Title: Small molecules in human B cells 24 hours after infection with Epstein-Barr virus B95-8

Human B cells were freshly isolated and infected with the B95-8 laboratory strain of Epstein-Barr virus (EBV) for 24 hours, then snap-frozen. EBV infects resting B cells and drives them to grow and divide, eventually transforming them into lymphoblastoid cells. This sample captures an early stage of that process. Metabolites were profiled by untargeted liquid chromatography with tandem mass spectrometry.

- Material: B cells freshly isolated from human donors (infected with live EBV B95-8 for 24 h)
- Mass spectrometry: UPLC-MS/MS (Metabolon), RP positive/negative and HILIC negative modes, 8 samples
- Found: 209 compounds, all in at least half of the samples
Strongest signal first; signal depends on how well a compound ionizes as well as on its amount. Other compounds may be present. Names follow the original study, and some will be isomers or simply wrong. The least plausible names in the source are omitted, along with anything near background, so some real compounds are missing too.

metabolite	detected in
Glutamic acid	8/8
Phosphate	8/8
Phosphocholine	8/8
Glutamine	8/8
Choline	8/8
Proline	8/8
trans-4-Hydroxyproline	8/8
Lactic acid	8/8
Alanine	8/8
Asparagine	8/8
Arginine	8/8
Isoleucine	8/8
Glycerophosphocholine	8/8
Malic acid	8/8
Aspartic acid	8/8
Leucine	8/8
Creatine	8/8
AMP	8/8
Glucose	8/8
Serine	8/8
Sulfate (tentative)	8/8
PC 16:0_16:0	8/8
Methionine	8/8
Citric acid	8/8
PC 16:0_18:1	8/8
Betaine	8/8
PE 18:0_20:4	8/8
Inosine	8/8
Phenylalanine	8/8
Valine	8/8
Glutathione	8/8
Pyroglutamic acid	8/8
Taurine	8/8
Nicotinamide	8/8
Carnitine	8/8
Phosphoethanolamine	8/8
Adenosine	8/8
SM 34:1;O2	8/8
PC 18:0_20:4	8/8
Threonine	8/8
Glycine	8/8
PC 16:0_20:4	8/8
Arachidic acid	8/8
N-Acetylaspartic acid	8/8
Succinic acid	8/8
CAR 2:0	8/8
Guanine	8/8
Lysine	8/8
Creatinine	8/8
Erythronic acid (tentative)	8/8
Pantothenic acid	8/8
PC 18:0_18:1	8/8
Tyrosine	8/8
PC 18:0_18:2 (tentative)	8/8
Glycerophosphoethanolamine	8/8
Hypoxanthine	8/8
Dihydroxyacetone phosphate	8/8
PE P-16:0/20:4 (tentative)	8/8
PC 18:1_18:1	8/8
3-Phosphoglyceric acid	8/8
PS 18:0_18:1	8/8
PC 16:0_18:0	8/8
SM 18:1;O2/24:1 or SM 18:2;O2/24:0 (tentative)	8/8
PC 14:0_16:0	8/8
PC 16:0_20:3 (tentative)	8/8
Thioproline	8/8
Tryptophan	8/8
Ornithine	8/8
Citrulline	8/8
N-Acetylserine	8/8
PE 18:1_20:4 (tentative)	8/8
myo-Inositol	8/8
PE 18:0_18:1	8/8
PE 18:0_18:2 (tentative)	8/8
PC 18:1_18:2 (tentative)	8/8
Histidine	8/8
Glutathione disulfide	8/8
Putrescine	8/8
Deoxycarnitine	8/8
PE P-18:0/20:4 (tentative)	8/8
PE 16:0_18:1	8/8
IMP	8/8
Orotidine	8/8
Fructose	8/8
GMP	8/8
CAR 3:0	8/8
Fumaric acid	8/8
PE 16:0_20:4 (tentative)	8/8
2-Oxoglutaric acid	8/8
Threonic acid	8/8
Mannitol or Sorbitol	8/8
PE 18:0_22:6 (tentative)	8/8
Hexose diphosphate	8/8
PI 18:0_20:4	8/8
Uridine	8/8
Cysteine	8/8
CMP	8/8
Orotic acid	8/8
SM 18:0;O2/16:0 (tentative)	8/8
Hypotaurine	8/8
SM 18:1;O2/18:0	8/8
2-Hydroxyglutaric acid	8/8
Pyridoxine	8/8
Guanidoacetic acid	8/8
N-Acetylneuraminic acid	8/8
beta-Citrylglutamic acid	8/8
6-Phosphogluconic acid	8/8
PE 18:1_18:1	8/8
Aconitic acid	8/8
UMP	8/8
N-Acetylputrescine	8/8
beta-Alanine	8/8
N-Acetylglutamic acid	8/8
5'-Methylthioadenosine	8/8
Xanthine	8/8
Arachidonic acid	7/8
PC 16:0_22:6	8/8
Phosphoenolpyruvic acid	8/8
Benzoic acid	8/8
Glycerol 3-phosphate	8/8
Carbamoylaspartic acid	8/8
UDP	8/8
Cholesterol	6/8
N-Acetylalanine	8/8
Pyroglutamine (tentative)	8/8
PC P-16:0/16:0 (tentative)	7/8
HexCer 18:1;O2/16:0	6/8
SM 42:3;O2 (tentative)	6/8
Spermidine	8/8
Cer 18:1;O2/16:0	5/8
PS 16:0_18:1	5/8
Sedoheptulose 7-phosphate	8/8
3-Hydroxy-3-methylglutaric acid	8/8
PC P-16:0/20:4 (tentative)	6/8
PC 18:0_22:6	8/8
Pyruvic acid	8/8
alpha-Tocopherol	5/8
SM 38:1;O2 (tentative)	7/8
PE 18:1_22:6 (tentative)	5/8
PG 16:0_18:1	6/8
Glyceric acid	8/8
PE 16:0_22:6 (tentative)	6/8
Ophthalmic acid	8/8
Phenylacetylglycine	8/8
3-Hydroxyisovaleric acid	8/8
GDP	8/8
PS 18:0_20:4	8/8
FA 20:1	8/8
5-Aminovaleric acid betaine	8/8
Allantoin	8/8
4-Acetamidobutanoic acid	8/8
Carnosine	8/8
Ascorbic acid	8/8
gamma-Glu-Cys	8/8
LacCer 18:1;O2/16:0	5/8
SM 18:1;O2/14:0 or SM 16:1;O2/16:0 (tentative)	7/8
PC 18:1_22:6 (tentative)	5/8
PE 18:1_18:2 (tentative)	6/8
gamma-Glu-Gln	8/8
SM 18:1;O2/22:1 or SM 18:2;O2/22:0 or SM 16:1;O2/24:1 (tentative)	5/8
ADP-ribose	8/8
gamma-Glu-Thr	8/8
PC 18:2_18:2	5/8
NAD+	8/8
SM 18:2;O2/16:0 or SM 18:1;O2/16:1 (tentative)	6/8
Methionine sulfoxide	8/8
SM 33:1;O2 (tentative)	6/8
N-Acetylglutamine	8/8
N-Acetylthreonine	8/8
4-Hydroxynonenal glutathione	8/8
Adenine	7/8
Docosahexaenoic acid	6/8
LPC 18:0	6/8
LPC 16:0	6/8
2-Methylcitric acid or Homocitric acid	7/8
PI 18:0_18:1 (tentative)	6/8
N-Acetylmethionine	8/8
FA 20:3	4/8
PE 16:0_16:0 (tentative)	4/8
FA 22:5	4/8
S-Lactoylglutathione	6/8
Guanosine	8/8
Dimethylglycine	4/8
SM 35:1;O2	5/8
Glycerophosphoglycerol	8/8
Methylsuccinic acid	5/8
CDP	8/8
CAR 4:0	5/8
LPE 20:4 (tentative)	5/8
SM 18:1;O2/18:1 or SM 18:2;O2/18:0	4/8
N-Acetylmethionine sulfoxide	7/8
UDP-glucose	5/8
N-Acetylaspartylglutamic acid	6/8
SM 38:2;O2 (tentative)	4/8
Erythritol	4/8
S-Adenosylmethionine	4/8
UTP	6/8
Argininosuccinic acid	6/8
N5-Acetylornithine	6/8
Pyridoxamine	5/8
PI 16:0_20:4 (tentative)	4/8
EPA	4/8
Pseudouridine	7/8
PRPP	5/8
S-Adenosylhomocysteine	5/8
N6,N6,N6-Trimethyllysine	4/8
Dihydroorotic acid	4/8
LPC 16:0 (tentative)	5/8
Coenzyme A	5/8

Glutamate, phosphate and phosphocholine top the list. Glutamine, lactate, alanine and malate also rank among the most abundant, reflecting active glycolysis and amino acid metabolism in cultured cells. Because the cells were kept in culture, some abundant small molecules may partly come from the medium.